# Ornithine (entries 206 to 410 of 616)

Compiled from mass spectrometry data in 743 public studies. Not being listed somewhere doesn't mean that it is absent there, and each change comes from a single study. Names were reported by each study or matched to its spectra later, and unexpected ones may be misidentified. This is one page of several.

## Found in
- vaginal secretion (Homo sapiens): 1 study
- seminal plasma (Homo sapiens): 1 study
- vagina (Homo sapiens): 1 study
- HCT116 cells (Homo sapiens): 1 study
- H1792 cells (Homo sapiens): 1 study
- bronchoalveolar lavage fluid (Homo sapiens): 1 study
- colostrum (Homo sapiens): 1 study
- HK-2 cells (Homo sapiens): 1 study
- A549 cells (Homo sapiens): 1 study
- THLE-2 cells (Homo sapiens): 1 study
- left atrial appendage (Homo sapiens): 1 study
- SK-OV-3 cells (Homo sapiens): 1 study
- monocytes (Homo sapiens): 1 study
- thrombus (Homo sapiens): 1 study
- nasal mucosa (Homo sapiens): 1 study
- skin fibroblasts (Homo sapiens): 1 study
- tear fluid (Homo sapiens): 1 study
- platelets (Homo sapiens): 1 study
- pluripotent stem cells (Homo sapiens): 1 study
- definitive endoderm (Homo sapiens): 1 study
- kidney (Homo sapiens): 1 study
- biliary organoids (Homo sapiens): 1 study
- Hep3B cells (Homo sapiens): 1 study
- AGS cells (Homo sapiens with Helicobacter pylori): 1 study
- AGS cells (Homo sapiens with Helicobacter pylori with Latilactobacillus sakei): 1 study
- corneal epithelial cells (Homo sapiens): 1 study
- corneal epithelial cells (Homo sapiens with Panax notoginseng): 1 study
- A2780/DDP cells (Homo sapiens): 1 study
- breast (Homo sapiens): 1 study
- bronchial epithelial lining fluid (Homo sapiens): 1 study
- nasal lavage fluid (Homo sapiens): 1 study
- Ramos cells (Homo sapiens): 1 study
- B cells (Homo sapiens): 1 study
- B cells (Homo sapiens with Human gammaherpesvirus 4): 1 study
- PC-3M cells (Homo sapiens): 1 study
- ciPTEC cells (Homo sapiens): 1 study
- sweat (Homo sapiens): 1 study
- Calu-3 cells (Homo sapiens): 1 study
- skin (Homo sapiens): 1 study
- patient-derived xenograft tumor (Homo sapiens with Mus musculus): 1 study
- breast tumor (Homo sapiens): 1 study
- meconium (Homo sapiens): 1 study
- leukocytes (Homo sapiens): 1 study
- cerebrospinal fluid (Homo sapiens with Trypanosoma brucei): 1 study
- blood plasma (Homo sapiens with Trypanosoma brucei): 1 study
- U-87 MG cells (Homo sapiens): 1 study
- U-373MG cells (Homo sapiens): 1 study
- uterine fluid (Homo sapiens): 1 study
- SCC13 cells (Homo sapiens): 1 study
- semen (Homo sapiens): 1 study
- MCF-7 cells (Homo sapiens): 1 study
- HSC-3 cells (Homo sapiens): 1 study
- ciPTEC-14.4 cells (Homo sapiens): 1 study
- activated T cells (Homo sapiens): 1 study
- milk (Homo sapiens): 1 study
- glioblastoma xenograft (Homo sapiens with Mus musculus): 1 study
- nasal mucus (Homo sapiens): 1 study
- H9 embryonic stem cells (Homo sapiens): 1 study
- MOLT-16 cells (Homo sapiens): 1 study
- 22Rv1 cells (Homo sapiens): 1 study
- ascending aorta (Homo sapiens): 1 study
- colorectum (Homo sapiens): 1 study
- OVCAR-8 cells (Homo sapiens): 1 study
- 786-O cells (Homo sapiens): 1 study
- follicular fluid (Homo sapiens): 1 study
- pancreas (Homo sapiens): 1 study
- Panc 10.05 cells (Homo sapiens): 1 study
- grain (Hordeum vulgare): 1 study
- ISE6 cells (Ixodes scapularis): 1 study
- ISE6 cells (Ixodes scapularis with Anaplasma phagocytophilum): 1 study
- ISE6 cells (Ixodes scapularis with Borrelia burgdorferi): 1 study
- ISE6 cells (Ixodes scapularis with Rickettsia buchneri): 1 study
- cultured cells (Komagataella phaffii): 1 study
- fermented milk (Lactococcus lactis with Bos taurus): 1 study
- whey (Lactococcus lactis with Bos taurus): 1 study
- forewing (Lycorma delicatula): 1 study
- anterior insular cortex (Macaca fascicularis): 1 study
- parietal cortex (Macaca fascicularis): 1 study
- primary visual cortex (Macaca fascicularis): 1 study
- colon (Macaca fascicularis): 1 study
- blood plasma (Macaca fascicularis with Plasmodium knowlesi): 1 study
- bone marrow plasma (Macaca fascicularis with Plasmodium knowlesi): 1 study
- blood plasma (Macaca mulatta with Plasmodium coatneyi): 1 study
- bone marrow plasma (Macaca mulatta with Plasmodium knowlesi): 1 study
- cerebrospinal fluid (Macaca mulatta with Plasmodium knowlesi): 1 study
- hemolymph (Macrobrachium rosenbergii): 1 study
- cultured cells (Mesotaenium endlicherianum): 1 study
- intestinal contents (Micropterus salmoides): 1 study
- glioblastoma (Mus musculus): 1 study
- cecal contents (Mus musculus with Clostridioides difficile): 1 study
- lung (Mus musculus): 1 study
- duodenal contents (Mus musculus): 1 study
- jejunal contents (Mus musculus): 1 study
- ileal contents (Mus musculus): 1 study
- lung (Mus musculus with Aspergillus fumigatus): 1 study
- skin (Mus musculus): 1 study
- blood (Mus musculus): 1 study
- dorsal skin (Mus musculus): 1 study
- C2C12 cells (Mus musculus): 1 study
- bone marrow-derived dendritic cells (Mus musculus): 1 study
- femur (Mus musculus): 1 study
- MPC-5 cells (Mus musculus): 1 study
- heart left ventricle (Mus musculus): 1 study
- eosinophils (Mus musculus): 1 study
- feces (Mus musculus with Rhizopus microsporus): 1 study
- jejunum (Mus musculus): 1 study
- KPC cells (Mus musculus): 1 study
- MSIE cells (Mus musculus): 1 study
- feces (Mus musculus with Saccharomyces boulardii): 1 study
- mammary epithelial organoids (Mus musculus): 1 study
- colorectal tumor (Mus musculus): 1 study
- subcutaneous adipose tissue (Mus musculus): 1 study
- colonic contents (Mus musculus): 1 study
- J2 macrophages (Mus musculus): 1 study
- J2 macrophages (Mus musculus with Cowpox virus): 1 study
- gut contents (Mus musculus): 1 study
- intestinal contents (Mus musculus with Escherichia coli): 1 study
- stomach (Mus musculus): 1 study
- NIH-3T3 cells (Mus musculus): 1 study
- small intestinal content (Mus musculus): 1 study
- lens (Mus musculus): 1 study
- epididymal white adipose tissue (Mus musculus): 1 study
- skeletal muscle (Mus musculus): 1 study
- visceral white adipose tissue (Mus musculus): 1 study
- prostate (Mus musculus): 1 study
- placenta (Mus musculus): 1 study
- fetal serum (Mus musculus): 1 study
- Th1 cells (Mus musculus): 1 study
- mIMCD-3 cells (Mus musculus): 1 study
- uterus (Mus musculus): 1 study
- peritoneal macrophages (Mus musculus): 1 study
- renal cortex (Mus musculus): 1 study
- renal medulla (Mus musculus): 1 study
- macrophages (Mus musculus): 1 study
- striatum (Mus musculus): 1 study
- RAW264.7 cells (Mus musculus): 1 study
- bone marrow stromal cells (Mus musculus): 1 study
- bone marrow monocytes (Mus musculus): 1 study
- testis (Mus musculus): 1 study
- root (Nicotiana tabacum): 1 study
- leaf (Nicotiana tabacum): 1 study
- cultured cells (Nostoc sp.): 1 study
- head kidney monocytes/macrophages (Oreochromis niloticus): 1 study
- blood serum (Oreochromis niloticus): 1 study
- blood plasma (Oryctolagus cuniculus): 1 study
- longissimus dorsi muscle (Oryctolagus cuniculus): 1 study
- rumen fluid (Ovis aries): 1 study
- colonic contents (Ovis aries): 1 study
- feces (Ovis aries): 1 study
- rumen contents (Ovis aries): 1 study
- milk (Ovis aries): 1 study
- root (Paeonia lactiflora): 1 study
- feces (Panthera tigris altaica): 1 study
- rhizome (Paris fargesii): 1 study
- rhizome (Paris forrestii): 1 study
- rhizome (Paris polyphylla): 1 study
- rhizome (Paris polyphylla var. yunnanensis): 1 study
- gill (Penaeus vannamei): 1 study
- hepatopancreas (Penaeus vannamei): 1 study
- mycelium (Penicillium italicum): 1 study
- cultured cells (Phaeodactylum tricornutum): 1 study
- hemolymph (Plagiodera versicolora): 1 study
- phloem (Populus tremula): 1 study
- cambium (Populus tremula): 1 study
- expanding xylem (Populus tremula): 1 study
- mature xylem (Populus tremula): 1 study
- cultured cells (Prochlorococcus marinus): 1 study
- root (Prunus mume with Prunus persica): 1 study
- root (Prunus mume): 1 study
- stem (Prunus mume): 1 study
- stem (Prunus mume with Prunus persica): 1 study
- cultured cells (Prymnesium polylepis): 1 study
- colon (Rattus norvegicus): 1 study
- myocardium (Rattus norvegicus): 1 study
- trigeminal nucleus caudalis (Rattus norvegicus): 1 study
- urine (Rattus norvegicus): 1 study
- hippocampus (Rattus norvegicus): 1 study
- NRK-49F cells (Rattus norvegicus): 1 study
- thallus (Riccia canaliculata): 1 study
- thallus (Riccia ciliifera): 1 study
- thallus (Riccia gothica): 1 study
- thallus (Riccia gougetiana): 1 study
- bark (Salix integra): 1 study
- bark (Salix miyabeana): 1 study
- bark (Salix × jiangsuensis): 1 study
- gill (Scapharca subcrenata): 1 study
- intestine (Seriola dumerili): 1 study
- liver (Silurus meridionalis): 1 study
- intestinal contents (Siniperca chuatsi): 1 study
- ovary (Solanum lycopersicum): 1 study
- seed (Sorghum bicolor): 1 study
- cultured cells (Streptococcus pyogenes): 1 study
- cultured cells (Streptomyces virginiae): 1 study
- embryo (Strongylocentrotus purpuratus): 1 study
- Sertoli cells (Sus scrofa): 1 study
- cecal content (Sus scrofa): 1 study
- blood plasma (Sus scrofa): 1 study
- endometrium (Sus scrofa): 1 study
- colon contents (Sus scrofa): 1 study
- jejunum (Sus scrofa): 1 study
- liver (Sus scrofa): 1 study
- sausage (Sus scrofa): 1 study
- milk (Sus scrofa): 1 study
- ileum (Sus scrofa): 1 study
- IPEC-J2 cells (Sus scrofa): 1 study